Metabolites detected in heart tissue of sedentary mice by HILIC LC-MS (positive mode)

Whole hearts were taken from sedentary adult mice that served as controls in a study of swimming-induced physiological cardiac hypertrophy. Frozen tissue was ground and extracted with acetonitrile, methanol and water, then profiled by untargeted hydrophilic-interaction chromatography coupled to high-resolution mass spectrometry in positive ion mode. The parent study examined how exercise raises pentose phosphate pathway flux and NADPH supply in the heart and how this protects against ischemia/reperfusion injury.

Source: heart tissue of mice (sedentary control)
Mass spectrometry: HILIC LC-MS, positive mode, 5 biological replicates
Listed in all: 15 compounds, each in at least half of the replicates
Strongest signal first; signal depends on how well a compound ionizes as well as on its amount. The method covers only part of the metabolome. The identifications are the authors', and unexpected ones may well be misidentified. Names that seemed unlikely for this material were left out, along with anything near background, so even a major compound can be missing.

Creatine
Hypoxanthine
Glutamine
Xanthine
Creatinine
Arginine
Threonine
Proline
Guanosine
N-Acetylornithine
Nicotinic acid
Cytidine
Glutathione
2-Aminoadipic acid
Uric acid

Creatine leads the list and creatinine is also prominent, consistent with the creatine–phosphocreatine energy buffer that is central to cardiomyocyte metabolism. The purine breakdown products hypoxanthine and xanthine rank high, which may partly reflect ATP degradation between excision and freezing. Glutathione is detected, but how strongly it appears here depends on how well it ionizes in this mode, not only on how much is present.